Title: Tartaric acid

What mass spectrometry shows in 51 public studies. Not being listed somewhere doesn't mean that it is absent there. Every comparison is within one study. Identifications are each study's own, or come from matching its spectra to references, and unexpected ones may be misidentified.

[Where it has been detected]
- blood plasma (Homo sapiens) — 9 studies
- urine (Homo sapiens) — 8 studies
- feces (Homo sapiens) — 8 studies
- blood serum (Homo sapiens) — 7 studies
- wine (Vitis vinifera) — 3 studies
- blood serum (Mus musculus) — 2 studies
- leaf (Vitis vinifera) — 2 studies
- berry (Vitis vinifera) — 2 studies
- leaf (Amaranthus caudatus) — 1 study
- leaf (Amaranthus hypochondriacus) — 1 study
- saliva (Homo sapiens) — 1 study
- colostrum (Homo sapiens) — 1 study
- skin (Homo sapiens) — 1 study
- meconium (Homo sapiens) — 1 study
- colon (Macaca fascicularis) — 1 study
- visceral white adipose tissue (Mus musculus) — 1 study
- prostate (Mus musculus) — 1 study
- feces (Mus musculus) — 1 study
- cecal content (Mus musculus) — 1 study
- leaf (Nicotiana tabacum) — 1 study
- cecal content (Rattus norvegicus) — 1 study
- grape juice (Vitis labrusca) — 1 study
- cane (Vitis vinifera) — 1 study

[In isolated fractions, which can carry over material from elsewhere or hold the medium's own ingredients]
- cell suspension culture, soluble fraction (Arabidopsis thaliana) — 1 study

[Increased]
- high-fat diet vs control diet, both Hi-MYC [blood serum of 24-week-old FVB mice]: 3.8× (n=6)
- inflammatory bowel disease vs healthy controls [human feces]: 3.6× (n=43)
- acute wound edge day 1 vs unwounded skin [skin biopsies from the lower leg of older human adults]: 1.7× (n=13)

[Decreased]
- acute wound edge day 7 vs day 1 [skin biopsies from the lower leg of older human adults]: 1.8× (n=13)
- ultra-processed diet vs unprocessed diet (2 weeks each, crossover) [urine (spot and 24-h) of adults in an inpatient feeding trial]: 130× (n=20)
- high-fat diet vs standard diet, NQO1 transgenic [visceral white adipose tissue of adult male C57BL/6J mice]: 2.7× (n=5)